## Negative-mode metabolites in colonic feces of L-NAME/high-salt hypertensive mice

Colonic fecal contents were taken from mice made hypertensive by giving L-NAME, a nitric oxide synthase inhibitor, in drinking water, followed by a high-salt (4% NaCl) diet. These were the untreated hypertensive controls in a study of a root extract of the herb Achyranthes bidentata. Feces mix host secretions, diet residues and gut microbial products, and were profiled by reverse-phase LC-MS in negative ion mode.

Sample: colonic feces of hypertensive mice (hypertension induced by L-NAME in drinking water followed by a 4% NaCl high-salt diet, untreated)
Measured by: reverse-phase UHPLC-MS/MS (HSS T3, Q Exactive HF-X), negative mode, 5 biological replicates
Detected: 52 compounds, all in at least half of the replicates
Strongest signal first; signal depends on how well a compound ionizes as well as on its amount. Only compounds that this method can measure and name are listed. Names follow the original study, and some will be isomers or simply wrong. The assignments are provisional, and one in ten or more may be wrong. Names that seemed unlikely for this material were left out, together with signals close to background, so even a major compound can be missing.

1. Cholic acid
2. 7-Ketodeoxycholic acid
3. Deoxyinosine
4. Inosine
5. 12,13-DiHOME
6. Glutamic acid
7. Indoxyl sulfate
8. Deoxyguanosine
9. Malic acid
10. Phenylalanine
11. Catechol sulfate
12. Arginine
13. Deoxyuridine
14. p-Cresol sulfate
15. Xanthine
16. Suberic acid
17. LPC 16:0
18. N-Acetylalanine
19. 2-Aminoadipic acid
20. Allantoin
21. Ser-Ile
22. Val-Ile
23. Citric acid
24. Xanthurenic acid
25. N-Acetylglutamic acid
26. Ser-Phe
27. Thr-Phe
28. Ser-Gly
29. Thr-Ile
30. Citrulline
31. N-Acetylvaline
32. N2-Acetylornithine
33. Pseudouridine
34. N-Acetylaspartic acid
35. N-Acetylphenylalanine
36. Xanthosine
37. Ser-Met
38. Thr-His
39. Thr-Pro
40. Pro-Gln
41. N-Acetylleucine
42. Riboflavin
43. Caffeic acid
44. dCMP
45. N-Acetyltryptophan
46. 4-Ethylphenyl sulfate
47. Phenyllactic acid
48. N-Acetyltyrosine
49. Pro-Ala
50. Orotic acid
51. Trp-Ile
52. dAMP

Cholic acid and 7-ketodeoxycholic acid, a primary bile acid and an oxidized bile acid derivative, dominate the list. Microbially derived aromatic sulfates such as indoxyl sulfate, p-cresol sulfate and 4-ethylphenyl sulfate are present, alongside nucleosides and free amino acids. Ranking is by signal intensity, which also depends on how well each compound ionizes.